Title: Fecal metabolites in high versus low responders to metformin (positive-ion LC-MS)

Stool from people taking metformin was compared between those classed as high and those classed as low responders to the drug, using untargeted reverse-phase LC-MS in positive-ion mode. Metformin is the standard first-line oral drug for type 2 diabetes, and part of its action is thought to work through the gut and its microbiota. The groups consist of different people, so diet and microbiome differences accompany the difference in response.

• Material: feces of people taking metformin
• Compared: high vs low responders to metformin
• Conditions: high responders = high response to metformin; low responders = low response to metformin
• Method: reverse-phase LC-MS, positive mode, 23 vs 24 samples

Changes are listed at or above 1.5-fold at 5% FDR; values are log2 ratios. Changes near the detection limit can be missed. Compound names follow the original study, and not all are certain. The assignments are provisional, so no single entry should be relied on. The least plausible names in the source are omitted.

Of 173 compounds compared, 4 were higher and 3 lower in “high responders” than in “low responders”.

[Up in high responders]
• Leu-Trp: +2.8, 20/23 agree, q=0.01
• Tyr-Asp: +1.8, 23/23 agree, q=0.04
• Val-Tyr: +1.1, 21/23 agree, q=0.04
• Val-Pro: +0.9, 20/23 agree, q=0.04

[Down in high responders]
• Deoxyadenosine: -2.7, 21/23 agree, q=0.04
• Phenylacetylglutamine: -2.3, 20/23 agree, q=0.04
• Vaccenic acid: -1.0, 21/23 agree, q=0.004

The dipeptide Leu-Trp is higher in high responders, while phenylacetylglutamine, a product of bacterial phenylalanine metabolism, and deoxyadenosine are lower. Because this compares separate groups of people, these differences are associations with response and may reflect diet or gut microbiota.